**Metabolites of Arabidopsis thaliana Col-0 rosette leaves 12 h after Pseudomonas syringae pv. maculicola infection (LC-MS, positive mode)**

Four-week-old wild-type Col-0 Arabidopsis plants were infected with the virulent bacterial pathogen Pseudomonas syringae pv. maculicola ES4326, and rosette leaves were harvested 12 hours later. This pathogen induces salicylic acid- and jasmonate-linked defences. Extracts were profiled by untargeted reverse-phase LC-MS in positive ion mode.

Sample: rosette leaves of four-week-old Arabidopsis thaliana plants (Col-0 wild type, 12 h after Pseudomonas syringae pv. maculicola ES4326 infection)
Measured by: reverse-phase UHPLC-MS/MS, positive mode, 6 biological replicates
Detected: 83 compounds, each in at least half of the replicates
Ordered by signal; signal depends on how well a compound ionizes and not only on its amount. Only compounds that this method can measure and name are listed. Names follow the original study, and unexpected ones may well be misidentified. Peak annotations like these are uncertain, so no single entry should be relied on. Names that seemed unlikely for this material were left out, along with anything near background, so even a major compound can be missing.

| rank | molecule |
| --- | --- |
| 1 | 12-OPDA |
| 2 | Agmatine |
| 3 | DGDG 16:0_18:3 |
| 4 | Tryptophan |
| 5 | Isoleucine |
| 6 | Cytidine |
| 7 | DGDG 16:0_18:2 |
| 8 | Proline |
| 9 | Spermidine |
| 10 | Iberin |
| 11 | Lys-Leu |
| 12 | Phosphocholine |
| 13 | Leu-Ser |
| 14 | Val-Leu |
| 15 | 5'-Methylthioadenosine |
| 16 | Citrulline |
| 17 | Ile-Val |
| 18 | LPC 18:3 |
| 19 | LPC 18:2 |
| 20 | Ile-Glu |
| 21 | Valine |
| 22 | GMP |
| 23 | Ile-Ile |
| 24 | Gln-Ile |
| 25 | Ile-Asp |
| 26 | S-Adenosylhomocysteine |
| 27 | Ala-Ile |
| 28 | Ile-Leu |
| 29 | AMP |
| 30 | Arg-Leu |
| 31 | 6-(Methylsulfinyl)hexyl isothiocyanate |
| 32 | Asp-Leu |
| 33 | His-Leu |
| 34 | Phe-Pro |
| 35 | Asp-Phe |
| 36 | Ala-Tyr |
| 37 | Asn-Leu |
| 38 | Cytosine |
| 39 | Leu-Thr |
| 40 | Leu-Gln |
| 41 | Methionine |
| 42 | Ile-Asn |
| 43 | Asn-Val |
| 44 | Asn-Phe |
| 45 | Homomethionine |
| 46 | Glu-Ile |
| 47 | Alanine |
| 48 | 1-Methyladenosine |
| 49 | Gln-Phe |
| 50 | Leu-Arg |
| 51 | Ala-Val |
| 52 | Phe-Val |
| 53 | Gly-Leu |
| 54 | Gly-Phe |
| 55 | Leu-Val |
| 56 | Glutathione disulfide |
| 57 | Ile-Thr |
| 58 | Gln-Val |
| 59 | 5-Methylthioribose |
| 60 | Ascorbic acid |
| 61 | Ile-Gln |
| 62 | Kaempferol |
| 63 | Jasmonic acid |
| 64 | His-Phe |
| 65 | Gln-Glu |
| 66 | Gly-Tyr |
| 67 | Leu-Trp |
| 68 | Ala-Phe |
| 69 | Ile-Arg |
| 70 | Lys-Phe |
| 71 | Ile-Trp |
| 72 | FMN |
| 73 | Leu-Tyr |
| 74 | N-Malonyltryptophan |
| 75 | Ile-Tyr |
| 76 | Phe-Ala |
| 77 | Glycerol |
| 78 | Pro-Val |
| 79 | CMP |
| 80 | Pyridoxal |
| 81 | 2-Aminoadipic acid |
| 82 | Ile-Gly |
| 83 | Deoxyadenosine |

12-OPDA, the cyclopentenone precursor of jasmonic acid, is one of the strongest signals, and jasmonic acid itself is also detected. Agmatine, galactolipids, tryptophan and many short peptides make up much of the rest of the list.